Metabolite levels in mouse RAW 264.7 macrophages over a time course of STING activation by DMXAA

DMXAA (vadimezan) is a small molecule that binds and activates mouse STING, though not human STING, triggering type I interferon and inflammatory signalling. RAW 264.7 mouse macrophage-like cells were left unstimulated or exposed to 50 µM DMXAA for 6 or 16 hours, and whole-cell extracts were profiled by untargeted HILIC LC-MS.

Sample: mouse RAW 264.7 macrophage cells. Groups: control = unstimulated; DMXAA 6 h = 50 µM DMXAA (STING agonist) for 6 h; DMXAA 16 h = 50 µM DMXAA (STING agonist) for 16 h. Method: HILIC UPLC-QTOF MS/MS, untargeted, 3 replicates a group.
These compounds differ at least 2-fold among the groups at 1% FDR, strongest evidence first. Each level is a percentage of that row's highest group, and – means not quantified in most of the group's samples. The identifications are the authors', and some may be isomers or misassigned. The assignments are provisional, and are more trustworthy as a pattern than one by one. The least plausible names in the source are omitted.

| name | control | DMXAA 6 h | DMXAA 16 h |
| --- | --- | --- | --- |
| Carnitine | 100 | 40 | 30 |
| Adenylosuccinic acid | 38 | 100 | 26 |
| Hypoxanthine | 27 | 100 | 29 |
| CAR 3:0 | 100 | 92 | 37 |
| LPE 16:0 | 46 | 55 | 100 |
| Glycerophosphocholine | 48 | 54 | 100 |

Free carnitine falls with time after stimulation, and propionylcarnitine also falls by 16 hours. The purine intermediates hypoxanthine and adenylosuccinic acid peak at 6 hours, whereas lysophosphatidylethanolamine 16:0 and glycerophosphocholine peak at 16 hours. The control cells appear not to have received the DMSO vehicle, so a contribution from the solvent cannot be excluded.